His-Val

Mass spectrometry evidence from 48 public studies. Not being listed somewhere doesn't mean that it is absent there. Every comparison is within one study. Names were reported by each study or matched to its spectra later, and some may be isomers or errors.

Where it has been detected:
* feces (Homo sapiens) — 8 studies
* feces (Mus musculus) — 5 studies
* cecal contents (Mus musculus) — 3 studies
* liver (Mus musculus) — 3 studies
* colon contents (Mus musculus) — 2 studies
* intestinal contents (Acrossocheilus fasciatus) — 1 study
* coelomic fluid (Azumapecten farreri) — 1 study
* midgut (Bombyx mori) — 1 study
* whole larva (Bombyx mori) — 1 study
* jejunal contents (Bos taurus) — 1 study
* rumen fluid (Capra hircus) — 1 study
* hindgut (Cyprinus carpio) — 1 study
* hindgut (Cyprinus carpio with Aeromonas hydrophila) — 1 study
* intestinal contents (Cyprinus carpio) — 1 study
* brain (Eleutheronema tetradactylum) — 1 study
* liver (Eleutheronema tetradactylum) — 1 study
* cecal contents (Gallus gallus) — 1 study
* jejunal contents (Gallus gallus) — 1 study
* leaf (Glycine max) — 1 study
* root (Glycine max) — 1 study
* seed (Glycine max) — 1 study
* stem (Glycine max) — 1 study
* stomach (Homo sapiens) — 1 study
* left atrial appendage (Homo sapiens) — 1 study
* semen (Homo sapiens) — 1 study
* cultured cells (Komagataella phaffii) — 1 study
* intestinal contents (Micropterus salmoides) — 1 study
* tumor-associated macrophages (Mus musculus) — 1 study
* intestinal contents (Mus musculus) — 1 study
* intestinal contents (Mus musculus with Escherichia coli) — 1 study
* longissimus dorsi muscle (Oryctolagus cuniculus) — 1 study
* longissimus dorsi muscle (Ovis aries) — 1 study
* colon (Rattus norvegicus) — 1 study
* feces (Rhinolophus ferrumequinum) — 1 study
* fermented mung bean sour liquid (microbial community with Vigna radiata) — 1 study

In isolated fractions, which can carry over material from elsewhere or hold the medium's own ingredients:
* cell suspension culture, soluble fraction (Arabidopsis thaliana) — 1 study
* cultured cells, culture medium (Enterococcus faecium) — 1 study
* cultured cells, culture medium (Lacticaseibacillus rhamnosus) — 1 study

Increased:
* 12 h vs 1 h of fermentation, in mung bean sour liquid, a traditionally fermented food: 1.7x (n=6)
* 24 h vs 1 h of fermentation, in mung bean sour liquid, a traditionally fermented food: 7.5x (n=6)

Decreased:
* 6 h vs 1 h of fermentation, in mung bean sour liquid, a traditionally fermented food: 1.7x (n=6)